**Metabolites identified in lamb (Ovis aries) serum by positive-mode reverse-phase LC-MS**

Lambs in a feeding trial were either left unsupplemented or given a supplement by one of two routes, and their blood serum was profiled by untargeted reverse-phase liquid chromatography–mass spectrometry in positive ion mode. The list pools the names reported across all animals. Positive mode favours basic and zwitterionic compounds such as amino acids, acylcarnitines and choline-containing lipids.

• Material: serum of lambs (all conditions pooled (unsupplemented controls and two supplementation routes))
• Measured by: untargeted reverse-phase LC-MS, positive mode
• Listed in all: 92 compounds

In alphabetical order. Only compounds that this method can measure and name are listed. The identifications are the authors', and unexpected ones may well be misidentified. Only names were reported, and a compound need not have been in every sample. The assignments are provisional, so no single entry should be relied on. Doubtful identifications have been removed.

• 1-Methylguanosine
• 1-Methylhistidine
• 1-Methylinosine
• 2-Methylguanosine
• 5-Aminovaleric acid betaine
• 5-Hydroxyindoleacetic acid
• Arginine
• Betaine
• Biliverdin
• Butyrylglycine
• CAR 10:0
• CAR 10:1
• CAR 12:0
• CAR 14:0
• CAR 14:1
• CAR 16:0
• CAR 16:1
• CAR 18:0
• CAR 18:1
• CAR 18:2
• CAR 2:0
• CAR 3:0
• CAR 4:0
• CAR 6:0
• Carnitine
• Carnosine
• Choline
• Citrulline
• Creatine
• Creatinine
• Cytidine
• Dimethylarginine
• Fructoselysine
• Glu-Phe
• Glu-Val
• Glutamic acid
• Glycerophosphocholine
• Glycocholic acid
• Glycodeoxycholic acid
• Guanine
• Histidine
• Hydrocortisone
• Ile-Ala
• Indole-3-acetic acid
• Indole-3-carboxaldehyde
• Indole-3-propionic acid
• Indolelactic acid
• Kynurenic acid
• Kynurenine
• Leu-Leu
• Leu-Pro
• LPC 14:0
• LPC 15:0
• LPC 16:0
• LPC 16:1
• LPC 17:0
• LPC 17:1
• LPC 18:1
• LPC 18:2
• LPC 18:3
• LPC 20:3
• LPC 20:4
• LPC 20:5
• LPC 22:4
• LPC 22:5
• LPC 22:6
• LPC O-16:0
• LPC P-16:0
• LPE 16:0
• LPE 18:1
• LPE 18:2
• LPE 20:4
• Lysine
• Methionine
• N6,N6,N6-Trimethyllysine
• N6-Methyllysine
• Nicotinamide
• Nicotinic acid
• Ornithine
• Pantothenic acid
• PC 16:0_18:1
• PC 16:0_18:2
• Phenylacetylglycine
• Pro-Hyp
• Proline
• S1P
• Taurine
• Taurodeoxycholic acid
• Trimethylamine N-oxide
• Uracil
• Ureidopropionic acid
• Valine

The list holds a series of acylcarnitines from acetylcarnitine (CAR 2:0) to CAR 18:2. These are carnitine esters of acyl groups, and the long-chain ones carry fatty acids into mitochondria. It also includes many lysophosphatidylcholines, among them odd-chain species (LPC 15:0, 17:0), which in ruminants partly reflect fatty acids made by rumen bacteria. Tryptophan metabolites were also detected, such as indole-3-propionic acid and the kynurenine pathway products kynurenine and kynurenic acid.